# Anthocyanins, amino acids and other small molecules in Aglianico red wines from Campania, positive-ion LC-MS

Young Aglianico wines from the 2016 vintage were collected from wineries in Campania. They were fermented in stainless steel, sampled before malolactic fermentation and never in contact with oak. The diluted wines were profiled by reversed-phase LC-MS in positive electrospray mode, which suits anthocyanins and amino acids.

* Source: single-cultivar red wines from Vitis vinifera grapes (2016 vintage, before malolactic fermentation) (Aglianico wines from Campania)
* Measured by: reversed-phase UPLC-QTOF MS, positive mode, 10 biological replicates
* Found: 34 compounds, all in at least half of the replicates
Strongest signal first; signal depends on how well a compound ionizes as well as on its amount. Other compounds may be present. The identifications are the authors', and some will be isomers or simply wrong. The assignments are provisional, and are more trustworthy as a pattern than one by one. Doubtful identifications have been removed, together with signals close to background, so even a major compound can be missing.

1. Malvidin 3-glucoside
2. Petunidin 3-glucoside
3. Delphinidin 3-glucoside
4. Peonidin 3-glucoside
5. Malvidin 3-(6-acetylglucoside)
6. Proline
7. Glutathionyl caftaric acid | detected in 7 of 10
8. Catechin-ethyl-malvidin 3-glucoside
9. Pyranomalvidin 3-glucoside
10. Xanthine
11. Catechin-ethyl-malvidin 3-(6''-p-coumaroylglucoside) | detected in 9 of 10
12. Peonidin 3-(6''-p-coumarylglucoside)
13. Arginine
14. Petunidin 3-(6''-p-coumaroylglucoside)
15. Peonidin 3-(6''-acetylglucoside)
16. Catechin-malvidin 3-glucoside
17. Cyanidin 3-glucoside
18. Malvidin 3-(6''-p-coumaroylglucoside) | detected in 5 of 10
19. Tyrosine
20. Delphinidin 3-(6-p-coumaroyl)glucoside
21. Phenylalanine
22. Petunidin 3-(6''-acetylglucoside)
23. Riboflavin
24. Delphinidin 3-(6''-acetylglucoside)
25. Leucine
26. Malvidin 3-glucoside-4-vinylphenol | detected in 9 of 10
27. Epigallocatechin-ethyl-malvidin 3-glucoside | detected in 9 of 10
28. Isoleucine
29. Valine
30. Cyanidin 3-O-(6-O-p-coumaroyl)glucoside | detected in 9 of 10
31. Malvidin 3-glucoside-4-vinylcatechol | detected in 9 of 10
32. Tryptophan | detected in 9 of 10
33. Cyanidin 3-(6''-acetylglucoside) | detected in 7 of 10
34. Malvidin 3-glucoside-4-vinylsyringol | detected in 5 of 10

Malvidin 3-glucoside, the main red pigment of Vitis vinifera grapes, far exceeds petunidin, delphinidin and peonidin 3-glucosides, which come next. Below them are acetyl- and p-coumaroyl-glucosides and wine-derived pigments: ethyl-bridged and directly linked flavanol–anthocyanin adducts, pyranoanthocyanins and vinylphenol adducts. Proline stands out among the amino acids, and glutathionyl caftaric acid, an oxidation product of must, is also prominent.